# Metabolites detected in serum of healthy Sprague Dawley rats by untargeted LC-MS

Serum was taken from the abdominal aorta of healthy adult Sprague Dawley rats after a 12-hour fast. These animals were the untreated controls in a study of doxorubicin-induced heart failure. Metabolites were extracted with methanol and profiled by reverse-phase liquid chromatography with high-resolution mass spectrometry in positive and negative ionization modes.

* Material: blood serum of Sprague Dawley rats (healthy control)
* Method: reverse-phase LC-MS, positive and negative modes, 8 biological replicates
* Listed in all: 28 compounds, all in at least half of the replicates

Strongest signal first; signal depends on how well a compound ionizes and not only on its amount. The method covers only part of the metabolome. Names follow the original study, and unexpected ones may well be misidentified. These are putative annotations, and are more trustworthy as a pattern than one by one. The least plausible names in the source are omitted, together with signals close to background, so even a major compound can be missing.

* LPC 16:0
* Arachidonic acid
* Linoleic acid
* Carnitine
* LPC 18:2
* CAR 2:0
* SM 18:1;O2/16:0
* LPC 18:1
* PC 16:0_20:4
* Cholic acid
* LPC 15:0
* Tryptophan
* Glutamic acid
* LPE 20:4
* EPA
* CAR 18:0
* Citrulline
* CAR 3:0
* Threonic acid
* Uric acid
* Serine
* SDMA
* 2-Methylbutyrylcarnitine
* LPE 18:2
* FA 20:2
* LPE 22:6
* Myristic acid
* Tricosanoic acid

Lysophosphatidylcholines, free polyunsaturated fatty acids such as arachidonic and linoleic acid, and carnitine with acetylcarnitine give the strongest signals. This fits serum, where lysophospholipids travel on albumin and lipoproteins and carnitines carry fatty acids between tissues. Ionization efficiency differs widely between compound classes, so signal strength is not a measure of relative concentration.